# Asp-Gly

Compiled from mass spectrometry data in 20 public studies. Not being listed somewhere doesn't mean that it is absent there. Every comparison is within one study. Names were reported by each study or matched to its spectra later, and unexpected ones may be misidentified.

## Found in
• feces (Homo sapiens); 3 studies
• hindgut (Cyprinus carpio); 1 study
• hindgut (Cyprinus carpio with Aeromonas hydrophila); 1 study
• mycelium (Fusarium oxysporum); 1 study
• cecal contents (Gallus gallus); 1 study
• cecum (Gallus gallus); 1 study
• jejunal contents (Gallus gallus); 1 study
• liver (Gallus gallus); 1 study
• tuber (Gastrodia elata with Heyndrickxia coagulans); 1 study
• blood plasma (Homo sapiens); 1 study
• colon (Macaca fascicularis); 1 study
• liver (Mus musculus); 1 study
• feces (Mus musculus); 1 study
• liver (Rattus norvegicus); 1 study
• colon (Rattus norvegicus); 1 study
• intestinal contents (Siniperca chuatsi); 1 study

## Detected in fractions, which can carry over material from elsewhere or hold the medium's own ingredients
• cell suspension culture, soluble fraction (Arabidopsis thaliana); 1 study
• cultured cells, culture medium (Enterococcus faecium); 1 study
• cultured cells, culture medium (Lacticaseibacillus rhamnosus); 1 study
• synthetic bacterial community culture, culture medium (microbial community); 1 study

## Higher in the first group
• mild to moderate hepatic steatosis vs healthy liver — liver of 90-week-old Rhode Island Red hens — 1.8× (n=7)